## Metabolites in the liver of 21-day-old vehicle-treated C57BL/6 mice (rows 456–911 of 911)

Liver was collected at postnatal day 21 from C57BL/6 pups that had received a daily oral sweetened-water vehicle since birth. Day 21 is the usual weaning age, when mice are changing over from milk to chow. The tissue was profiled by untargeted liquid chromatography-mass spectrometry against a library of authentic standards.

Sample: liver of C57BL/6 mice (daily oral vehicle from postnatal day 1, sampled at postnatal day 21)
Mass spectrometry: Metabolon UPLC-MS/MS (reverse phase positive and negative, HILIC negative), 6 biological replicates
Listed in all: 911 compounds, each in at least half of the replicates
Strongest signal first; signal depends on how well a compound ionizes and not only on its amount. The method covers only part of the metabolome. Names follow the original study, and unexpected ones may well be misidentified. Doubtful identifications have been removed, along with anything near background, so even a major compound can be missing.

Metabolite	Detected in
3'-AMP	6/6
SM 36:0;O2 (tentative)	6/6
SM 39:1;O2 (tentative)	6/6
Ribose 1-phosphate	6/6
LPE 17:0 (tentative)	6/6
Pseudouridine	6/6
Cholest-4-en-3-one	6/6
PS 18:0_18:1	6/6
7-Ketodeoxycholic acid	6/6
SM 37:1;O2 (tentative)	6/6
N-Acetylneuraminic acid	6/6
DG 16:0_20:4 (tentative)	6/6
Succinyladenosine	6/6
Sedoheptulose 7-phosphate	6/6
Phenol sulfate	6/6
LPC 19:0	6/6
Caprylic acid	6/6
Pantetheine	6/6
Gly-Val	6/6
Benzoic acid	6/6
HexCer 18:1;O2/18:0	6/6
5-Methyluridine	6/6
Genistein	6/6
Gly-Leu	6/6
DG 16:0_18:2 (tentative)	6/6
Homocitrulline	6/6
3-Methylglutarylcarnitine	6/6
PI 18:0_20:3 (tentative)	6/6
3-Hydroxypyridine sulfate	6/6
FMN	6/6
CAR 4:0	6/6
N-Acetylasparagine	6/6
Phenylacetylglycine	6/6
PC O-16:0/18:2 (tentative)	6/6
Cer 18:2;O2/16:0 (tentative)	6/6
Acetylglycine	6/6
N-Acetylleucine	6/6
3,4-Dihydroxybutyric acid	6/6
14,15-DiHETrE	6/6
Anserine	6/6
1,5-Anhydroglucitol	6/6
PI 18:0_18:2	6/6
Guanidinoethyl sulfonate	6/6
NAD+	6/6
gamma-Tocopherol or beta-Tocopherol	6/6
N-Stearoyltaurine	6/6
PS 18:0_22:5 (tentative)	6/6
DG 18:2_18:3 (tentative)	6/6
3'-Dephospho-CoA-glutathione (tentative)	6/6
Nonanoic acid	6/6
Adipic acid	6/6
4-Hydroxybutyric acid	6/6
Cer 32:1;O2 (tentative)	6/6
Heme	6/6
Cer 38:1;O2 (tentative)	6/6
LPI 18:2 (tentative)	6/6
PE P-16:0/22:6 (tentative)	6/6
Glucuronic acid 1-phosphate (tentative)	6/6
PS 18:0_22:4 (tentative)	6/6
Oxalic acid	6/6
2-Oxoarginine (tentative)	6/6
7alpha-Hydroxy-3-oxo-4-cholestenoic acid	6/6
Cholic acid	6/6
PE 18:2_18:2 (tentative)	6/6
1-Methylnicotinamide	6/6
Putrescine	6/6
SM 40:3;O2 (tentative)	6/6
5-Hydroxylysine	6/6
Catechol sulfate	6/6
PE 18:1_20:3 (tentative)	6/6
Ketoleucine	6/6
Uric acid	6/6
Nicotinamide riboside	6/6
Cysteinesulfinic acid	6/6
LPC 22:4 (tentative)	6/6
N-Acetylisoputreanine	6/6
Galactose 1-phosphate	6/6
4-Hydroxyglutamic acid	6/6
Pyridoxal 5'-phosphate	6/6
Isovalerylglycine	6/6
N6-Methyladenosine	6/6
N-Oleoyl serine	6/6
GMP	6/6
N-Acetylglucosaminylasparagine	6/6
3-Hydroxydodecanoic acid	6/6
PE P-18:0/22:6 (tentative)	6/6
SM 18:2;O2/23:1 (tentative)	6/6
Prostaglandin F2alpha	6/6
Salicylic acid	6/6
PC P-16:0/22:6 (tentative)	6/6
LPC O-16:0	6/6
Indolelactic acid	6/6
Phenethylamine	6/6
PC O-18:0/18:2 (tentative)	6/6
N-Acetyltyrosine	6/6
Urocanic acid	6/6
3-Methylglutaric acid or 2-Methylglutaric acid	6/6
N-Acetylvaline	6/6
LPC 20:1 (tentative)	6/6
LPE 16:1 (tentative)	6/6
12-HHTrE	6/6
SM 18:2;O2/24:2 (tentative)	6/6
Hexadecanedioic acid	6/6
FA 12:1	6/6
MG 20:2	6/6
Dihydroxyacetone phosphate	6/6
Indole-3-carboxaldehyde	6/6
Argininosuccinic acid	6/6
Fructose 6-phosphate	6/6
CAR 22:6 (tentative)	6/6
5-Methyltetrahydrofolic acid	6/6
Orotidine	6/6
Tetradecanedioic acid	6/6
Tiglylcarnitine	6/6
Daidzein sulfate	6/6
2-Hydroxyphenylacetic acid	6/6
Methylsuccinoylcarnitine	6/6
LPE P-16:0 (tentative)	6/6
Corticosterone	6/6
S-(1,2-Dicarboxyethyl)glutathione	6/6
CAR 6:0;OH	6/6
2'-O-Methylcytidine	6/6
CAR 8:0;DC	6/6
DG 18:0_22:6 (tentative)	6/6
S-Methylcysteine	6/6
Hippuric acid	6/6
Ferulic acid 4-sulfate	6/6
Allothreonine	4/6
Deoxycytidine	6/6
LPC O-18:0 (tentative)	6/6
Glycerophosphoserine (tentative)	6/6
N2,N2-Dimethylguanosine	6/6
Val-Gly	6/6
5-Methylcytidine	6/6
PI 18:1_18:2 (tentative)	6/6
PE P-18:0/22:5 (tentative)	6/6
Adenylyl-(3'-5')-uridine	6/6
4-Hydroxyphenylacetic acid	6/6
Phenylpyruvic acid	6/6
Cer 18:2;O2/22:0 (tentative)	4/6
SM 18:0;O2/22:0 (tentative)	6/6
Ala-Lys	6/6
LPC O-18:1 (tentative)	6/6
1-Methyl-5-imidazolelactic acid	6/6
3-Methylcrotonylglycine	6/6
Aconitic acid	6/6
N1-Methyl-2-pyridone-5-carboxamide	6/6
Uridylyl-(3'-5')-uridine	6/6
Tricarballylic acid	6/6
Itaconic acid	6/6
Hydroxytrimethyllysine (tentative)	6/6
MG 20:5 (tentative)	5/6
CAR 14:0	6/6
PI 18:0_22:6 (tentative)	6/6
p-Cresol sulfate	6/6
1-Methylhistamine	6/6
Bilirubin	6/6
Protoporphyrin IX	6/6
LPE 18:3 (tentative)	6/6
Kynurenic acid	6/6
LPS 18:2 (tentative)	6/6
Glu-Glu	6/6
Cer 35:1;O2 (tentative)	6/6
9,10-DiHOME	6/6
Glycomuricholic acid (tentative)	6/6
Glucose 6-phosphate	6/6
Dodecanedioic acid	6/6
N-Acetyl-2-aminoadipic acid	6/6
PC P-16:0/16:0 (tentative)	6/6
N5-Acetylornithine	6/6
Thymidine	6/6
Octadecenedioic acid	6/6
SM 18:1;O2/16:0;O (tentative)	6/6
Spermine	6/6
UDP-galactose	6/6
Glycocholic acid	6/6
Ursodeoxycholic acid	6/6
N6-Acetyllysine	6/6
Homocysteine	6/6
3-Hydroxydecanoic acid	6/6
LacCer 18:1;O2/16:0	6/6
dCMP	6/6
Hyodeoxycholic acid	6/6
PC O-18:0/20:4 (tentative)	6/6
Gly-Ile	6/6
Guanidinosuccinic acid	5/6
PI 18:0_22:5 (tentative)	6/6
PC O-18:1/18:2 (tentative)	6/6
Maltopentaose	6/6
3-Ureidopropionic acid	6/6
Cer 18:0;O2/18:0 (tentative)	6/6
LPE P-18:0 (tentative)	6/6
LPC 14:0 (tentative)	6/6
Deoxyinosine	6/6
N-Acetylisoleucine	6/6
gamma-Glu-Ile (tentative)	6/6
SM 38:2;O2 (tentative)	6/6
Phytosphingosine	6/6
6-Oxopiperidine-2-carboxylic acid	4/6
Chenodeoxycholic acid	6/6
Azelaic acid	6/6
Suberic acid	6/6
Inositol 1-phosphate	6/6
Glycitein	6/6
Leu-Gly	6/6
Succinoyltaurine	6/6
Thymine	6/6
Isocaproylglycine	6/6
N-Acetylhistamine	6/6
Val-Gln	6/6
N-Acetylmethionine sulfoxide	6/6
Equol glucuronide	6/6
ADP	6/6
Cer 40:2;O2 (tentative)	4/6
CAR 8:0	6/6
PC O-16:0/18:0 (tentative)	6/6
CAR 12:0	6/6
CAR 10:0	6/6
2-Methylguanosine	6/6
Dihydrouridine	6/6
gamma-Glu-Phe	6/6
Leu-Gln (tentative)	6/6
Dihydroferulic acid sulfate	6/6
UDP-N-acetylglucosamine or UDP-N-acetylgalactosamine	6/6
Dihydrobiopterin	6/6
LPG 18:0 (tentative)	5/6
Murideoxycholic acid	6/6
CDP-choline	6/6
PE 16:0_16:1 (tentative)	6/6
N6-Carbamoylthreonyladenosine	6/6
Taurohyocholic acid (tentative)	6/6
CAR 16:1 (tentative)	6/6
p-Coumaric acid sulfate	6/6
Allantoic acid	6/6
CAR 20:1 (tentative)	6/6
2-Aminophenol sulfate	6/6
Carboxyethyl-GABA	6/6
Deoxyuridine	6/6
LPC 22:0	6/6
Biopterin	6/6
gamma-Glu-Thr	6/6
FA 16:3	4/6
LPC 20:0	6/6
CAR 20:3 (tentative)	6/6
Palmitoylcholine	6/6
Uridylylcytidine (tentative)	6/6
Biliverdin	6/6
Enterolactone sulfate	6/6
N-Acetylputrescine	6/6
N-Formylmethionine	6/6
Erythritol	6/6
LPE 20:1 (tentative)	6/6
4-HDoHE	6/6
O-Sulfotyrosine	6/6
3-Hydroxyoctanoic acid	6/6
dAMP	6/6
CAR 20:2 (tentative)	6/6
PE 16:0_16:0 (tentative)	6/6
Cytosine	6/6
PE P-16:0/18:1 (tentative)	6/6
2',3'-Cyclic UMP	6/6
CAR 16:0;OH	6/6
Phenyllactic acid	6/6
gamma-Glu-His	6/6
UMP	6/6
Xanthurenic acid	6/6
Ala-Leu	6/6
Retinal	6/6
Hexose diphosphate	6/6
Capryloylglycine	6/6
3-Methylglutaconic acid	6/6
Hercynine (tentative)	5/6
DG 34:3 (tentative)	5/6
3-Methyl-2-oxovaleric acid	6/6
4-Hydroxynonenal glutathione	6/6
PC 18:0_18:0	6/6
SM 38:0;O2 (tentative)	6/6
LPC 24:0	6/6
SM 39:2;O2 (tentative)	6/6
PE P-18:1/22:6 (tentative)	6/6
CDP-ethanolamine	6/6
CAR 6:0	6/6
Ascorbic acid 2-sulfate	6/6
Adenylyl(3'-5')cytidine	6/6
CoA-glutathione (tentative)	6/6
Sebacic acid	6/6
PE 16:0_18:0 (tentative)	6/6
3-Hydroxybutyrylglycine (tentative)	4/6
N-Acetylcitrulline	5/6
2-Hydroxyoctanoic acid	6/6
Octadecanedioic acid	6/6
N-Acetyl-1-methylhistidine (tentative)	6/6
p-Cresol glucuronide (tentative)	6/6
Tartronic acid	5/6
Undecanedioic acid	6/6
Genistein sulfate (tentative)	6/6
2-Methylbutyrylglycine	6/6
CAR 8:0;OH	6/6
CAR 18:1;OH	6/6
Methionine sulfone	6/6
N-Acetyltryptophan	6/6
Coenzyme A	6/6
N-Acetylcysteine	6/6
Anandamide	6/6
3-Methoxytyrosine	6/6
N-Acetylarginine	6/6
ADP-ribose	6/6
Equol	6/6
Pimelic acid	6/6
CAR 17:0 (tentative)	6/6
Thiamine pyrophosphate	6/6
dGMP	6/6
2'-O-Methyluridine	6/6
Adenylosuccinic acid	5/6
Dimethyl sulfone	6/6
N2-Acetyllysine	6/6
LPE P-18:1 (tentative)	6/6
Quinolinic acid	6/6
2-Hydroxydecanoic acid	6/6
2-Hydroxy-3-methylpentanoic acid	6/6
Heptanoylglycine	6/6
Adenylyladenosine (tentative)	6/6
2-Aminooctanoic acid	6/6
Ile-Gly	5/6
PE P-18:0/18:2 (tentative)	6/6
Methylguanidine	6/6
PE O-18:0 (tentative)	6/6
CAR 18:3 (tentative)	6/6
Stearoylcholine (tentative)	6/6
Cer 18:1;O2/16:0;OH	6/6
Vanilloylglycine	6/6
NMN	6/6
1-Methylinosine	6/6
2-Oxobutanoic acid	3/6
Glucosamine 6-phosphate	6/6
beta-Hydroxyisovalerylglycine	6/6
2,3-Dihydroxyisovaleric acid	5/6
Indoleacetylglycine	6/6
Deoxyadenosine	6/6
Pyruvic acid	5/6
CAR 14:1 (tentative)	6/6
Taurolithocholic acid	6/6
DG 16:0_20:3 (tentative)	4/6
Histamine	6/6
Daidzein 7-O-glucuronide	6/6
3-Hydroxyhexanoylcarnitine	6/6
Genistein glucuronide (tentative)	6/6
Campesterol	6/6
DG 18:1_18:1 (tentative)	3/6
CAR 15:0 (tentative)	6/6
N4-Acetylcytidine	6/6
Lys-Ala	6/6
5-Hydroxyindoleacetic acid	6/6
Phenylacetyltaurine	5/6
Val-Leu	6/6
Deoxyguanosine	6/6
His-Ala	6/6
Nicotinic acid mononucleotide	6/6
2-Butenoylglycine	6/6
Adenylylguanosine (tentative)	6/6
LPC P-18:0 (tentative)	6/6
3-Hydroxydodecanedioic acid (tentative)	6/6
CAR 20:0 (tentative)	5/6
Cytidylyluridine (tentative)	6/6
MG 17:0	4/6
MG 15:0	3/6
2'-GMP (tentative)	6/6
Nicotinamide N-oxide	6/6
CAR 12:1	6/6
Indole-3-carboxylic acid	6/6
3'-UMP	6/6
Propionylglycine	6/6
2-Hydroxydecanedioic acid	6/6
N-Acetylaspartylglutamic acid	6/6
Urobilin	6/6
Quinic acid	6/6
LPE O-16:0 (tentative)	6/6
Thr-Phe	6/6
3-Hydroxysebacic acid	6/6
CAR 24:0 (tentative)	6/6
Guanylyl-(3'-5')-uridine	6/6
Ribose 5-phosphate	6/6
LPC 24:1 (tentative)	6/6
LPC P-18:1 (tentative)	6/6
Guanylylcytidine	6/6
SM 32:2;O2 (tentative)	6/6
Phe-Gly	6/6
CAR 10:0;OH	6/6
CAR 9:0	6/6
Tyr-Gly	6/6
CDP	6/6
LPC 22:1 (tentative)	6/6
8-Hydroxyoctanoic acid	5/6
Cytidylylcytidine (tentative)	5/6
Uridylyl-(3'-5')-adenosine	6/6
N-Acetylhomocitrulline	5/6
4-Hydroxyhippuric acid	6/6
Sucrose	4/6
Adenosine 3',5'-diphosphate	6/6
1,2,3-Benzenetriol sulfate	3/6
LPC 19:1 (tentative)	4/6
Pyrraline	6/6
7-Hydroxycholesterol	6/6
3-Methyl-2-oxobutanoic acid	4/6
LPE 20:0 (tentative)	4/6
Uridylyl-(3'-5')-guanosine	6/6
CMP-N-acetylneuraminic acid	6/6
Xanthopterin	6/6
PE P-16:0/18:2 (tentative)	3/6
Salicyluric acid	6/6
Phe-Ala	6/6
Indoxyl glucuronide	6/6
gamma-Glu-Tyr	5/6
4-Methylcatechol sulfate	5/6
CAR 22:4 (tentative)	5/6
Oxindole-3-acetic acid	4/6
3-Hydroxyhexanoic acid	5/6
N-Acetyl-3-methylhistidine (tentative)	6/6
Butyric acid or Isobutyric acid	3/6
3-Hydroxyoctanoylglycine	6/6
Guanylyl-(3'-5')-adenosine (tentative)	6/6
Taurolithocholic acid 3-sulfate	4/6
Indole-3-acetic acid	6/6
N2,N5-Diacetylornithine	6/6
UDP-glucose	5/6
Bilirubin (tentative)	5/6
3-(3-Amino-3-carboxypropyl)uridine (tentative)	6/6
CAR 10:1	4/6
5-Methyl-2'-deoxycytidine	4/6
Pyroglutamylalanine (tentative)	6/6
gamma-Glu-Trp	6/6
cAMP	6/6
beta-Citrylglutamic acid	6/6
Hexanoyltaurine	6/6
Phenyl glucuronide	5/6
CAR 22:0 (tentative)	5/6
CAR 22:1 (tentative)	3/6
Folic acid	5/6
CAR 22:5 (tentative)	4/6
3-Methyladipic acid	3/6
S1P	5/6
Glycoursodeoxycholic acid	5/6
UDP	4/6
gamma-Glu-Gln	3/6
N-Acetyl-S-(3-hydroxypropyl)cysteine	5/6
Pi-Methylimidazoleacetic acid	3/6
Enterolactone	4/6
N-Acetylpyrraline	6/6
Taurochenodeoxycholic acid sulfate	4/6
IMP	4/6
Pyroglutamylvaline	6/6
Indole-3-propionic acid	3/6
trans-2-Hexenoylglycine	3/6
Phenylacetylglutamine	3/6
Carbamoylaspartic acid	3/6
alpha-CMBHC glucuronide	4/6